## TG 55:3

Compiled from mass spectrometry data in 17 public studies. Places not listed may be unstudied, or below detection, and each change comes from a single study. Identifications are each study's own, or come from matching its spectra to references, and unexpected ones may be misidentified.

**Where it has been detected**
* blood plasma (Homo sapiens); 3 studies
* blood serum (Homo sapiens); 2 studies
* whole body (Anopheles coluzzii with Plasmodium falciparum); 1 study
* young adult (Caenorhabditis elegans); 1 study
* adult (Caenorhabditis elegans); 1 study
* blood (Homo sapiens); 1 study
* Huh7 cells (Homo sapiens); 1 study
* skeletal muscle (Homo sapiens); 1 study
* heart left ventricle (Homo sapiens); 1 study
* urine (Homo sapiens); 1 study
* breast milk (Homo sapiens); 1 study
* esophageal squamous cell carcinoma cells (Homo sapiens); 1 study
* OVCAR-8 cells (Homo sapiens); 1 study
* monocyte-derived macrophages (Homo sapiens with Mycobacterium tuberculosis); 1 study
* ovary (Mytilus edulis); 1 study
* testis (Mytilus edulis); 1 study

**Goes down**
* MMD knockout (empty vector) vs non-targeting control — human OVCAR-8 ovarian carcinoma cells — 1.7× (n=3)

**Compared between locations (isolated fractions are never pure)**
* ovary vs testis — Mytilus edulis — 3.4× higher (n=43)